Ile-Ile

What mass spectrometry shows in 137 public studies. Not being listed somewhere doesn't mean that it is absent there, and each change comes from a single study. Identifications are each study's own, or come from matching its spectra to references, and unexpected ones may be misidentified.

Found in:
- feces (Mus musculus) | 22 studies
- feces (Homo sapiens) | 9 studies
- colon contents (Mus musculus) | 6 studies
- liver (Mus musculus) | 4 studies
- cecal contents (Mus musculus) | 4 studies
- leaf (Arabidopsis thaliana) | 3 studies
- rumen fluid (Bos taurus) | 3 studies
- leaf (Arabidopsis thaliana with Pseudomonas syringae) | 2 studies
- cecal contents (Gallus gallus) | 2 studies
- saliva (Homo sapiens) | 2 studies
- blood serum (Homo sapiens) | 2 studies
- cultured cells (Klebsiella pneumoniae) | 2 studies
- intestinal contents (Mus musculus) | 2 studies
- blood serum (Mus musculus) | 2 studies
- mycelium (Verticillium dahliae) | 2 studies
- intestinal contents (Acrossocheilus fasciatus) | 1 study
- salivary gland (Aedes aegypti) | 1 study
- cultured cells (Aeromonas veronii) | 1 study
- cultured cells (Alexandrium pacificum) | 1 study
- feces (Andrias davidianus) | 1 study
- abdomen (Apis mellifera) | 1 study
- leaf (Arabidopsis thaliana with Botrytis cinerea) | 1 study
- polyp (Aurelia coerulea) | 1 study
- polyp (Aurelia coerulea with Bacillus paramycoides) | 1 study
- fruiting body (Auricularia heimuer) | 1 study
- cultured cells (Bacillus siamensis) | 1 study
- whole larva (Bombyx mori) | 1 study
- liver (Bos grunniens) | 1 study
- blood plasma (Bos taurus) | 1 study
- feces (Bos taurus) | 1 study
- tea infusion (Camellia sinensis) | 1 study
- skeletal muscle (Capra hircus) | 1 study
- rumen fluid (Capra hircus) | 1 study
- antler tip mesenchyme (Cervus nippon) | 1 study
- seed (Chenopodium album) | 1 study
- seed (Chenopodium formosanum) | 1 study
- seed (Chenopodium quinoa) | 1 study
- pistil (Clematis) | 1 study
- bulbil (Dioscorea polystachya) | 1 study
- biofilm (Enterococcus faecalis) | 1 study
- hepatopancreas (Eriocheir sinensis) | 1 study
- intestinal contents (Gallus gallus) | 1 study
- cecum (Gallus gallus) | 1 study
- subcutaneous adipose tissue (Gallus gallus domesticus) | 1 study
- mycelium (Glomerella cingulata) | 1 study
- leaf (Glycine max) | 1 study
- root (Glycine max) | 1 study
- seed (Glycine max) | 1 study
- stem (Glycine max) | 1 study
- cultured cells (Hannaella zeae) | 1 study
- HONE-1 cells (Homo sapiens) | 1 study
- HCCLM3 cells (Homo sapiens) | 1 study
- myometrium (Homo sapiens) | 1 study
- HCT116 cells (Homo sapiens) | 1 study
- HEK293 cells (Homo sapiens) | 1 study
- diabetic foot ulcer (Homo sapiens with Staphylococcus aureus) | 1 study
- blood plasma (Homo sapiens) | 1 study
- skin fibroblasts (Homo sapiens) | 1 study
- root (Medicago sativa) | 1 study
- intestinal contents (Micropterus salmoides) | 1 study
- hematopoietic stem cells (Mus musculus) | 1 study
- heart (Mus musculus) | 1 study
- feces (Mus musculus with Limosilactobacillus fermentum) | 1 study
- skeletal muscle (Mus musculus) | 1 study
- intestine (Mus musculus) | 1 study
- CD4+ T cells (Mus musculus) | 1 study
- colon (Mus musculus) | 1 study
- NIH-3T3 cells (Mus musculus) | 1 study
- cultured cells (Nostoc sp.) | 1 study
- rumen fluid (Ovis aries) | 1 study
- colonic contents (Ovis aries) | 1 study
- leaf (Populus deltoides) | 1 study
- phloem (Populus deltoides) | 1 study
- blood serum (Rattus norvegicus) | 1 study
- feces (Rattus norvegicus) | 1 study
- intestine (Seriola dumerili) | 1 study
- liver (Silurus meridionalis) | 1 study
- intestinal contents (Siniperca chuatsi) | 1 study
- fruit (Solanum lycopersicum) | 1 study
- leaf (Solanum tuberosum) | 1 study
- leaf (Solanum tuberosum with Phytophthora infestans) | 1 study
- cultured cells (Staphylococcus aureus) | 1 study
- oocytes (Sus scrofa) | 1 study
- colon contents (Sus scrofa) | 1 study
- leaf (Triticum aestivum) | 1 study
- fermented mung bean sour liquid (microbial community with Vigna radiata) | 1 study
- agricultural soil (microbial community) | 1 study
- fermented vegetable (microbial community with Brassica napus with Allium chrysanthum) | 1 study

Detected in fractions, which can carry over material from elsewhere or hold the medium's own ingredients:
- cultured cells, culture medium (Akkermansia muciniphila) | 1 study
- root exudate, root exudates (Arabidopsis thaliana) | 1 study
- cultured cells, culture medium (Enterococcus faecium) | 1 study
- Caco-2 cells, culture medium (Homo sapiens) | 1 study
- cultured cells, culture medium (Lacticaseibacillus rhamnosus) | 1 study
- leaf apoplast, apoplastic fluid (Lactuca sativa with Escherichia coli) | 1 study
- leaf surface, surface exudates (Lactuca sativa with Escherichia coli) | 1 study
- proximal colon, mucus (Mus musculus) | 1 study
- mid colon, mucus (Mus musculus) | 1 study
- root exudates (Zostera marina) | 1 study

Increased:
- uric acid (6400 µmol/L, 48 h) vs MRS medium alone — conditioned MRS medium of Lacticaseibacillus rhamnosus M2b cultures — 2.5× (n=6)
- royal jelly vs no supplement, both on ethanol diet — feces of male C57BL/6J mice — 2.2× (n=6)
- 12 h vs 1 h of fermentation — mung bean sour liquid, a traditionally fermented food — 1.5× (n=6)
- 24 h vs 1 h of fermentation — mung bean sour liquid, a traditionally fermented food — 5.3× (n=6)
- LPS-induced sepsis vs untreated — intestine of C57BL/6 mice — 2.4× (n=7)
- P. syringae DC3000 vs mock (72 h), med16 mutant — leaves of 5-week-old Arabidopsis thaliana plants (Col-0 background) — 3.4× (n=4)
- P. syringae DC3000 vs mock (72 h), cdk8 mutant — leaves of 5-week-old Arabidopsis thaliana plants (Col-0 background) — 2.6× (n=4)
- med16 mutant vs wild type, both 72 h after P. syringae infection — leaves of 5-week-old Arabidopsis thaliana plants (Col-0 background) — 3× (n=4)
- med18 mutant vs wild type, both 72 h after P. syringae infection — leaves of 5-week-old Arabidopsis thaliana plants (Col-0 background) — 1.6× (n=4)
- cdk8 mutant vs wild type, both 72 h after P. syringae infection — leaves of 5-week-old Arabidopsis thaliana plants (Col-0 background) — 2.4× (n=4)
- 4-day antibiotics vs untreated, proximal colon — mucus layer scraped from the proximal colon of mice — 2.4× (n=8)
- cv. Zhaodong vs cv. Blue Moon, September (20 °C soil) — roots of field-grown Medicago sativa (alfalfa) on saline-alkali soil — 1.5× (n=4)
- 8.0 mM vs 2.0 mM ammonium — xylem sap of greenhouse-grown Populus × canescens clone INRA 717-1B4 plants — 4.4× (n=6)

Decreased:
- post-cholecystectomy diarrhea vs healthy — human stool — 3.6× (n=17)
- cefaclor exposure vs no antibiotic — feces of male C57BL/6J mice — 1.7× (n=10)
- P. infestans 96 hpi vs before inoculation, susceptible cultivar Favorita — leaves of potato (Solanum tuberosum) plantlets — 35× (n=6)
- 2-h nighttime restricted feeding vs ad libitum regular diet — liver of young male C57BL/6J mice — 2.5× (n=5)
- 30% cellulose fiber diet vs regular diet — liver of young male C57BL/6J mice — 1.6× (n=5)
- modified 30% cellulose fiber diet vs regular diet — liver of young male C57BL/6J mice — 4.4× (n=5)
- 30% inulin fiber diet vs regular diet — liver of young male C57BL/6J mice — 2.7× (n=5)
- October (5 °C soil, cold acclimation) vs September (20 °C soil), cv. Zhaodong — roots of field-grown Medicago sativa (alfalfa) on saline-alkali soil — 1.8× (n=4)
- nitrate vs ammonium, both at 8.0 mM — xylem sap of greenhouse-grown Populus × canescens clone INRA 717-1B4 plants — 4.6× (n=6)